Title: Phe-His

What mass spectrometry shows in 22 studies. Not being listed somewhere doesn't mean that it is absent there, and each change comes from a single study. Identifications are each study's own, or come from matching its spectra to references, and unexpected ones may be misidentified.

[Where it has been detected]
• saliva (Homo sapiens); 2 studies
• feces (Mus musculus); 2 studies
• salivary gland (Aedes aegypti); 1 study
• fruiting body (Auricularia heimuer); 1 study
• xylem (Dalbergia odorifera); 1 study
• cecal contents (Gallus gallus); 1 study
• jejunal contents (Gallus gallus); 1 study
• AGS cells (Homo sapiens); 1 study
• feces (Homo sapiens); 1 study
• heart (Mus musculus); 1 study
• hepatocellular carcinoma (Mus musculus); 1 study
• tumor-associated macrophages (Mus musculus); 1 study
• colon (Mus musculus); 1 study
• intestine (Mus musculus); 1 study
• longissimus dorsi muscle (Ovis aries); 1 study
• rhizome (Paris fargesii); 1 study
• rhizome (Paris forrestii); 1 study
• rhizome (Paris polyphylla var. yunnanensis); 1 study
• cecal contents (Rattus norvegicus); 1 study

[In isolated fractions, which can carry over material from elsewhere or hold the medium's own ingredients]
• cultured cells, culture medium (Enterococcus faecium); 1 study
• cultured cells, culture medium (Lacticaseibacillus rhamnosus); 1 study
• cultured cells, culture medium (Limosilactobacillus fermentum); 1 study